## Metabolites detected in bovine rumen fluid fermented in vitro (negative-mode LC-MS)

Strained rumen fluid from Simmental crossbred cattle was incubated anaerobically at 39 °C for 24 h with a buffered medium, a total mixed ration and urea. The cultures received either no drug or 2 to 8 µM lubabegron fumarate, a β-adrenergic receptor modulator approved to reduce ammonia emissions from cattle. This list names the compounds identified across all of these cultures by untargeted reversed-phase LC-MS/MS in negative ion mode, without amounts.

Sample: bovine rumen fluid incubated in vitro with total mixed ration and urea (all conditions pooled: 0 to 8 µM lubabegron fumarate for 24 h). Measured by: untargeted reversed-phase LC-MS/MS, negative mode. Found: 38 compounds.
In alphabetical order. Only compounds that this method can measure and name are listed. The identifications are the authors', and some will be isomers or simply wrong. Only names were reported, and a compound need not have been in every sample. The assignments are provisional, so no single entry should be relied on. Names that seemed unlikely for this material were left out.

- 2-Hydroxy-3-methylbutyric acid
- 2-Hydroxycaproic acid
- 2-Hydroxyisocaproic acid
- 3-(3-Hydroxyphenyl)propanoic acid
- 3-Hydroxybutyric acid
- 9,10-DiHOME
- Adipic acid
- Ala-Ile
- Azelaic acid
- Benzoic acid
- Citric acid
- dAMP
- Deoxyguanosine
- Deoxyinosine
- Deoxyuridine
- Dihydrocaffeic acid
- dTMP
- Enterolactone
- Glycolic acid
- GMP
- Lactic acid
- Leu-Ala
- Leu-Val
- Malic acid
- N-Acetylalanine
- Oxalic acid
- Pantothenic acid
- Phosphate
- Pseudouridine
- Sebacic acid
- Shikimic acid
- Suberic acid
- Succinic acid
- Uracil
- Uridine
- Val-Gly
- Xanthine
- Xanthosine

The identifications include fermentation and central-metabolism acids such as lactic, succinic, malic and citric acid. They also include medium-chain dicarboxylic acids (adipic, suberic, azelaic, sebacic), microbial products of dietary plant phenolics and lignans (dihydrocaffeic acid, 3-(3-hydroxyphenyl)propanoic acid, enterolactone), and several nucleosides and nucleotides. The list combines control and drug-treated cultures, so it does not show which compounds are tied to either condition.